gamma-Carboxyglutamic acid

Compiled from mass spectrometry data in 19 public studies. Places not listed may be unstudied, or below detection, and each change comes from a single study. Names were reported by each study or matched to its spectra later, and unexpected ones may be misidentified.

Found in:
- blood plasma (Homo sapiens)  6 studies
- urine (Homo sapiens)  3 studies
- liver (Mus musculus)  3 studies
- colostrum (Homo sapiens)  1 study
- blood serum (Homo sapiens)  1 study
- patient-derived xenograft tumor (Homo sapiens with Mus musculus)  1 study
- meconium (Homo sapiens)  1 study
- lung (Mus musculus)  1 study
- blood plasma (Mus musculus)  1 study
- placenta (Mus musculus)  1 study
- heart (Sus scrofa)  1 study